== Metabolites detected in feces of aged male mice by HILIC LC-MS (negative ion mode) ==

Feces were collected from male C57BL/6J mice that were 18 months old at the start and were then fed a diet with or without vitamin D3 for 16 weeks. Samples were profiled by untargeted hydrophilic-interaction LC-MS in negative ion mode, and this list covers both diets together. Names were assigned by matching mass, fragmentation spectra and retention time to standards or databases, so some are tentative.

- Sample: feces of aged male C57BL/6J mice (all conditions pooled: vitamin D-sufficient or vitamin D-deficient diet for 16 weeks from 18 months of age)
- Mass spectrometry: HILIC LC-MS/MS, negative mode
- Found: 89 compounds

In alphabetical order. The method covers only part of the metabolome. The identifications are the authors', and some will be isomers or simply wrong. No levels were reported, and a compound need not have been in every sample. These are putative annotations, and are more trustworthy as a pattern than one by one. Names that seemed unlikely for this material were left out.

12-Ketolithocholic acid; 13-HODE; 2-Oxobutanoic acid; 2-Oxoglutaric acid; 3-(3-Hydroxyphenyl)propanoic acid; 3-Methyl-2-oxobutanoic acid; 3-Methyl-2-oxovaleric acid; 4-Hydroxyphenylacetic acid; 5-Hydroxyindoleacetic acid; 7-Ketodeoxycholic acid; Acetylglycine; Ala-Ala; alpha-Tocopherol; Arachidonic acid; Azelaic acid; Biliverdin; Butyric acid; Caproic acid; Citric acid.
Cytidine; Dehydrolithocholic acid; Deoxycholic acid; Deoxyinosine; Deoxyuridine; FA 20:2; FA 22:4; FA 22:6; Fumaric acid; Glu-Val; Gly-Ala; Gly-Leu; Glycocholic acid; Glycodeoxycholic acid; Hydroxyphenyllactic acid; Ile-Leu; Ile-Met; Indole-3-acetic acid; Indole-3-propionic acid.
Indoxyl sulfate; Isodeoxycholic acid; Isovaleric acid; Kynurenic acid; Leu-Ala; Leu-Phe; Leu-Val; LPE 18:2; Lys-Ile; Malonic acid; Myristoleic acid; N-Acetylasparagine; N-Acetylaspartic acid; omega-Muricholic acid; Orotic acid; Oxalic acid; Pantetheine; PE 16:0_18:2; PE 16:0_20:4.
PE 18:0_18:2; PE 18:0_20:4; PG 16:0_18:1; Phe-Ala; Phe-Val; Phenol; Phenol sulfate; Pro-Glu; Pseudouridine; Pyroglutamic acid; Pyruvic acid; Ser-Ala; Ser-Val; Suberic acid; Succinic acid; Sucrose; Taurine; Taurocholic acid; Taurodeoxycholic acid.
Taurohyodeoxycholic acid; Taurolithocholic acid; Tauroursodeoxycholic acid; Thr-Pro; Thymidine; Thymine; Uric acid; Uridine; Val-Ala; Val-Asp; Val-His; Val-Met; Val-Val.

Bile acids are prominent and include taurine conjugates typical of mice, such as tauro-conjugated cholic, deoxycholic and ursodeoxycholic acids, along with omega-muricholic acid and bacterially modified forms such as deoxycholic and keto bile acids. Several products of gut bacterial aromatic amino acid metabolism appear, including indole-3-propionic acid, 4-hydroxyphenylacetic acid and phenol sulfate. Short-chain and branched-chain acids such as butyric and isovaleric acid, and diet-derived compounds such as sucrose, are also listed.